**Metabolites in blood plasma of estrus-synchronized Huyang ewes after saline injection (negative ion mode)**

Huyang ewes were synchronized with a vaginal sponge releasing the progestin flurogestone acetate for 12 days and given equine chorionic gonadotropin at sponge removal. Instead of the GnRH agonist triptorelin, which the study tested for its effect on pregnancy rate, these ewes received a saline injection 48 h after sponge removal and were inseminated 58 h after removal. Jugular blood was taken 7 days after the injection, before embryo implantation, and heparin plasma was extracted with methanol for untargeted LC-MS/MS in negative ion mode.

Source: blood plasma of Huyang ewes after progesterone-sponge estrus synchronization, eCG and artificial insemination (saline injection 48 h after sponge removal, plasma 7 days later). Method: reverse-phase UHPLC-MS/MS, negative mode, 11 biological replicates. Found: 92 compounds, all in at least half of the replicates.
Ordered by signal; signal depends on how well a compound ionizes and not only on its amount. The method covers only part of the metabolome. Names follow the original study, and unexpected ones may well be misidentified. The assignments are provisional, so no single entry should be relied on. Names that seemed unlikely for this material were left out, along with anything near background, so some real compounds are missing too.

Hippuric acid; Taurochenodeoxycholic acid; LPC 16:0; LPC 18:1; LPC 18:2; LPC 18:0; Citric acid; Ketoleucine; Glycocholic acid; 3-Hydroxybutyric acid; Cholic acid; Stearic acid; LPC 16:1; PC 16:0_20:4; LPE 18:2; Azelaic acid; LPC 17:0; Palmitic acid; LPE 18:1.
12,13-DiHOME; Malic acid; Docosahexaenoic acid; 2-Hydroxy-3-methylbutyric acid; LPC 20:4; 4-Ethylphenol; LPE 20:4; LPC 15:0; Deoxycholic acid; LPC 22:6; Citrulline; LPC 20:3; Palmitoleic acid; LPE 18:0; LPC 20:5; Allantoin; Suberic acid; 4-Hydroxyphenyllactic acid; 3-Methyl-2-oxobutanoic acid.
Pentadecanoic acid; Inosine; gamma-Glu-Leu; LPE 16:0; Isovalerylglycine; Acetoacetic acid; FA 22:5; Adrenic acid; Gluconic acid; Taurine; Ethylmalonic acid; LPC 18:3; Tyrosine; Acetylglycine; LPC 22:5; LPC 14:0; Chenodeoxycholic acid; MG 18:1; LPE 18:3.
LPC 20:1; Hexanoylglycine; LPE 16:1; Glyceric acid; Tiglylglycine; FA 20:2; LPE 22:6; FA 20:1; N-Acetylleucine; Lithocholic acid; Cysteine; LPE 22:5; N-Acetylaspartic acid; Kynurenine; Oxoadipic acid; Gly-Pro; LPE 20:3; N-Acetyltyrosine; Myristic acid.
Cholesterol sulfate; Xanthosine; MG 16:0; 2'-Deoxyinosine; Homoarginine; N-Acetyltryptophan; PC 18:0_18:2; Capric acid; N-Acetylmethionine; Glycodeoxycholic acid; Cortisol; Indolelactic acid; PE 18:0_20:4; Lauric acid; FA 22:2; PC 16:1_18:1.

Hippuric acid leads. It is a glycine conjugate of benzoate, which gut microbes make from plant phenolics in the diet. Taurine- and glycine-conjugated bile acids and lysophosphatidylcholines also rank high, but negative-mode intensities depend strongly on how well each compound ionizes, so the ranking is not a measure of concentration.